Fecal bile acids in mice after vancomycin compared with saline

Mice were given vancomycin (100 mg/kg subcutaneously twice a day) or saline for five days. Fecal bile acids were measured by targeted LC-MS at day 7, after a 36-hour washout. Gut bacteria remove the taurine from bile acids secreted by the liver and convert primary bile acids into secondary bile acids, deoxycholic acid from cholic acid and lithocholic acid from chenodeoxycholic acid, so antibiotics that deplete these bacteria change the fecal bile acid pool.

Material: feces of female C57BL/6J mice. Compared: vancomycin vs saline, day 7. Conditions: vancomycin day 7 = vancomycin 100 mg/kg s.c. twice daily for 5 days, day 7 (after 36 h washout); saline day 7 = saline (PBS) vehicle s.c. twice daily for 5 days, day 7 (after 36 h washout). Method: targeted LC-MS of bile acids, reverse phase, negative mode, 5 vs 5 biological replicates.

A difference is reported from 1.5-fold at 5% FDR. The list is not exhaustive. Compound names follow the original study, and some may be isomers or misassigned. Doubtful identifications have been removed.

Of 8 compounds tested, 3 were higher and 5 lower in “vancomycin day 7” than in “saline day 7”.

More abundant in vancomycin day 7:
molecule	factor
Taurocholic acid	11x
Tauroursodeoxycholic acid	3.3x
Taurochenodeoxycholic acid	2.9x

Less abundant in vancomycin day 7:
compound	factor
Deoxycholic acid	3500x
Lithocholic acid	740x
Taurodeoxycholic acid	170x
Ursodeoxycholic acid	130x
Cholic acid	33x

Taurine-conjugated primary bile acids rose, while the secondary acids deoxycholic and lithocholic acid fell by orders of magnitude. This is the pattern expected when bacterial deconjugation and 7α-dehydroxylation are lost. Taurodeoxycholic acid also fell, because the liver can only make it by reconjugating bacterially produced deoxycholic acid.